## Solanidine

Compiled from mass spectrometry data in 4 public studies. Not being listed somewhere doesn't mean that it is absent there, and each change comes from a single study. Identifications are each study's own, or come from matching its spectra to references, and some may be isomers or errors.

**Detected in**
- feces (Homo sapiens); 2 studies
- cecal content (Rattus norvegicus); 1 study
- shoot (Solanum tuberosum); 1 study